SM 42:1;O2

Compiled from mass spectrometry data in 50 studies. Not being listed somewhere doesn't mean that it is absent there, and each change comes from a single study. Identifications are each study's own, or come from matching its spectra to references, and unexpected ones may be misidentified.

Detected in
blood serum (Homo sapiens)	6 studies
blood plasma (Homo sapiens)	3 studies
liver (Mus musculus)	3 studies
heart (Mus musculus)	3 studies
colon contents (Mus musculus)	2 studies
BmN cells (Bombyx mori)	1 study
young adult (Caenorhabditis elegans)	1 study
whole organism (Caenorhabditis elegans)	1 study
lung (Canis lupus familiaris)	1 study
lung (Canis lupus familiaris with Toxocara canis)	1 study
kidney marrow (Danio rerio)	1 study
Huh7 cells (Homo sapiens)	1 study
skeletal muscle (Homo sapiens)	1 study
heart left ventricle (Homo sapiens)	1 study
neuroblastoma PDX-derived organoid cells (Homo sapiens)	1 study
tear fluid (Homo sapiens)	1 study
urine (Homo sapiens)	1 study
N/TERT-1 cells (Homo sapiens)	1 study
breast milk (Homo sapiens)	1 study
HepG2 cells (Homo sapiens)	1 study
THP-1 macrophages (Homo sapiens)	1 study
brain organoids (Homo sapiens)	1 study
corpus callosum (Homo sapiens)	1 study
breast cancer cell lines (Homo sapiens)	1 study
monocyte-derived macrophages (Homo sapiens with Mycobacterium tuberculosis)	1 study
striatum (Mus musculus)	1 study
cancer-associated adipocytes (Mus musculus)	1 study
gastrocnemius muscle (Mus musculus)	1 study
C2C12 cells (Mus musculus)	1 study
blood serum (Mus musculus)	1 study
colon contents (Mus musculus with Toxoplasma gondii)	1 study
brain (Mus musculus)	1 study
inner ear (Mus musculus)	1 study
brown adipose tissue (Mus musculus)	1 study
trigeminal nerve (Mus musculus)	1 study
colon contents (Mus musculus with Trichinella spiralis)	1 study
alveolar macrophages (Mus musculus)	1 study
skeletal muscle satellite cells (Ovis aries)	1 study
blood serum (Rattus norvegicus)	1 study
kidney (Rattus norvegicus)	1 study

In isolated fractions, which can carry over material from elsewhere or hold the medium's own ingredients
BV-2 cells, culture medium (Mus musculus)	1 study

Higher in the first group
Trichinella spiralis infection (8 dpi) vs uninfected [colon contents of male C57BL/6 mice]: 4.8-fold (n=6)

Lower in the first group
acute Toxoplasma gondii ME49 infection (day 10) vs PBS-gavaged uninfected [colonic contents of female C57BL/6J mice]: 2.3-fold (n=6)